**Metabolite changes in mouse RAW 264.7 macrophages after 16 hours of DMXAA stimulation**

DMXAA activates mouse STING, but not human STING, and so induces type I interferon and inflammatory cytokine production in mouse cells. RAW 264.7 mouse macrophage-like cells were exposed to 50 µM DMXAA for 16 hours and compared with unstimulated cells. Polar metabolites and lipids from whole cells were profiled by untargeted HILIC LC-MS.

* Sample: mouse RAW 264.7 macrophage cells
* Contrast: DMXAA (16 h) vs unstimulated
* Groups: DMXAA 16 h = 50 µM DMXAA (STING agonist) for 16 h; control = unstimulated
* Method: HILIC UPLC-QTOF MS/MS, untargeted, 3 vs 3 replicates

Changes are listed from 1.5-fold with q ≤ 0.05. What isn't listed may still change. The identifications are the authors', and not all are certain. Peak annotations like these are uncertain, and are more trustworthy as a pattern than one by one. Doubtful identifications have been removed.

Of 79 compounds tested, 8 were higher and 5 lower in “DMXAA 16 h” than in “control”.

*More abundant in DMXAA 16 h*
molecule	fold change	consistent replicates
LPE 16:0	2.1×	3/3
Glycerophosphocholine	2×	3/3
Lys-Leu	2×	3/3
LPC O-16:0	1.8×	3/3
LPC 14:0	1.8×	3/3
LPC 16:0	1.8×	3/3
Glycerophosphoethanolamine	1.7×	3/3
LPC 18:1	1.7×	3/3

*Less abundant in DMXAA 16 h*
name	fold change	consistent replicates
Glutathione	4.4×	3/3
Carnitine	3.1×	3/3
CAR 3:0	2.5×	3/3
Proline	1.9×	3/3
Glutathione disulfide	1.7×	3/3

Several lysophospholipids rise together with glycerophosphocholine and glycerophosphoethanolamine, the products of phospholipid deacylation, suggesting increased membrane phospholipid turnover. Reduced glutathione falls markedly, as do free carnitine and propionylcarnitine. The control cells appear not to have received the DMSO vehicle, so solvent effects cannot be fully excluded.